**Untargeted negative-mode metabolite profile of serum from healthy adults**

Fasting serum from healthy adult volunteers recruited at a Chinese hospital was profiled by untargeted liquid chromatography–mass spectrometry in negative ionization mode. These volunteers were the controls in a study of reflux esophagitis, an inflammation of the esophageal lining caused by backflow of stomach and duodenal contents. Identifications come from spectral library matching and are putative.

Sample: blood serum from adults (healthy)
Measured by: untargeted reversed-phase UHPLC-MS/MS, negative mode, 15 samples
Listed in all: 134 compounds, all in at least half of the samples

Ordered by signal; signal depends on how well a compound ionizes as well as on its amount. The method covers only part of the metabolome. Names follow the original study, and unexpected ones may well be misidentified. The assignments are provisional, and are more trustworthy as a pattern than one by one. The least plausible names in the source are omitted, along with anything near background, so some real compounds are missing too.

Uric acid
LPC 18:2
Docosahexaenoic acid
LPC 18:1
Indoxyl sulfate
Arachidonic acid
LPC 18:0
Citric acid
Palmitic acid
LPE 18:2
LPC 20:4
Stearic acid
PC 18:0_18:2
LPE 20:4
3-Hydroxybutyric acid
Phenylacetylglutamine
LPC 16:1
Hippuric acid
LPE 22:6
3-Hydroxy-3-methylglutaric acid
Tyrosine
Ketoleucine
4-Hydroxybenzoic acid
4-Hydroxyphenyllactic acid
Indolelactic acid
LPC 14:0
LPC 22:6
Adrenic acid
Threonic acid
Glycocholic acid
N-Acetylalanine
LPC 18:3
Cortisol
Xanthine
Uridine
3-Hydroxydecanoic acid
Androsterone glucuronide
FA 22:5
Ethylmalonic acid
Glutamic acid
Docosapentaenoic acid
LPC 20:5
Dihomo-gamma-linolenic acid
Guanosine
Deoxycholic acid
Tetradecanedioic acid
2-Oxoglutaric acid
FA 20:2
Hexadecanedioic acid
Dodecanedioic acid
9,10-DiHOME
LPC 15:0
Malic acid
PC 18:0_22:6
Citrulline
LPI 20:4
12,13-DiHOME
Ornithine
1-Methylxanthine
Cystine
FA 20:1
Pantothenic acid
Glyceric acid
2-Aminoadipic acid
PE 16:0_18:2
PC 16:0_22:5
LPC 20:2
Arginine
PC 18:0_20:4
LPE 22:5
LPE 16:0
Capric acid
4-Acetamidobutanoic acid
Catechol
Capryloylglycine
13-HODE
4-Pyridoxic acid
1,7-Dimethyluric acid
PE 18:0_20:4
Glycerol 3-phosphate
Ala-Ile
N-Acetylmethionine
gamma-Glu-Met
Caprylic acid
LPC 22:4
N-Lactoyl-phenylalanine
PE 18:0_20:3
Taurocholic acid
PC 16:0_18:2
Cholic acid
LPC 20:1
Arachidic acid
Homovanillic acid
Lauric acid
N-Acetylphenylalanine
cis-Aconitic acid
LPA 16:0
Taurodeoxycholic acid
N4-Acetylcytidine
1-Methyluric acid
Taurochenodeoxycholic acid
LPC 20:0
N-Acetylaspartic acid
Pentadecanoic acid
LPA 18:2
Indole-3-acetic acid
Riboflavin
1,3-Dimethyluric acid
PC O-16:1_18:2
PE O-18:0_20:4
N-Acetylneuraminic acid
CAR 3:0
MG 18:1
PC 15:0_18:1
N-Acetylornithine
Dehydroepiandrosterone
3-Methoxy-4-hydroxyphenylglycol sulfate
N1-Methyl-4-pyridone-3-carboxamide
PE 18:0_22:5
Lithocholic acid
gamma-Glu-Leu
PE O-16:1_18:2
PE 16:0_22:5
PE O-16:1_18:1
PC 14:0_18:2
N-Acetyltryptophan
PE O-18:1_18:2
PE 18:1_22:6
PC 16:0_16:0
PE 18:0_18:2
PE O-18:1_18:1
5-Methyltetrahydrofolic acid
Cer 18:1;O2/16:0
Ala-Trp

Uric acid leads the list, followed by lysophosphatidylcholines (LPC 18:2, 18:1, 18:0) and free long-chain fatty acids such as docosahexaenoic, arachidonic and palmitic acid. Gut microbial co-metabolites (indoxyl sulfate, phenylacetylglutamine, hippuric acid) are prominent. Caffeine breakdown products such as 1-methylxanthine and dimethyluric acids, and an androgen conjugate (androsterone glucuronide), reflect diet and individual physiology.